Metabolites in feces of healthy adults, positive-ion LC-MS

Stool from healthy adult volunteers, who served as controls in a hospital study of gut microbes and metabolites in sepsis, was extracted with cold methanol. The extract was profiled by reverse-phase UHPLC with high-resolution tandem mass spectrometry in positive ion mode, which favours amino acids, amines, nucleobases and similar basic compounds. The study was interested in bacterially derived metabolites such as L-valine, which it proposed protects the gut in sepsis.

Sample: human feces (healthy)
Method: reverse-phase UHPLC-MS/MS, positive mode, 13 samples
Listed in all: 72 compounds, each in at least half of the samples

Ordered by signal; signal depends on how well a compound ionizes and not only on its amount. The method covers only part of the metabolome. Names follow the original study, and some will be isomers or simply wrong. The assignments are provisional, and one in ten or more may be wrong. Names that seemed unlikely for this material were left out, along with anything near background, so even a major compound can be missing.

Valine
Sphinganine
Glutamic acid
Creatine
Tryptophan
Proline
Cadaverine
Carnitine
Tyramine
Xanthine
Serine
Aspartic acid
Pantothenic acid
Creatinine
Pipecolic acid
N-Acetylputrescine
Tryptamine
Thymine
Threonine
Indole-3-carboxaldehyde
N8-Acetylspermidine
Histamine
Oxindole
Phenylacetylglutamine
Pyridoxamine
Guanine
3-Methylxanthine
N-Acetyllysine
Indole
N-Acetylleucine
Uracil
7-Methylxanthine
Riboflavin
Guanosine
Hypoxanthine
Phytosphingosine
Inosine
Deoxyadenosine
Spermidine
Indolelactic acid
N-Acetylhistamine
1-Methylnicotinamide
Uric acid
N-Acetylphenylalanine
LPC 16:0
CAR 4:0
Kynurenic acid
1-Pyrroline-5-carboxylic acid
Glycerophosphocholine
N-Acetylaspartic acid
Xanthurenic acid
Theophylline
Anthranilic acid
Thiamine
N6-Acetyllysine
Adenosine
Enterolactone
CAR 3:0
Kynurenine
Biotin
1-Methylhistidine
Agmatine
Hippuric acid
Stigmasterol
Pyridoxal
N1,N12-Diacetylspermine
5'-Methylthioadenosine
Daidzein
Caffeine
Diaminopimelic acid
CAR 2:0
1-Methyladenosine

Valine gives the strongest signal, followed by sphinganine, glutamic acid, creatine, tryptophan and proline. Amines typical of bacterial amino acid decarboxylation are detected, including cadaverine, tyramine, tryptamine and histamine, as is the bacterial cell-wall amino acid diaminopimelic acid. Diet-related compounds such as caffeine and related methylxanthines, daidzein and enterolactone also appear, and signal intensity depends on how well each compound ionizes, so ranks between compounds are only approximate.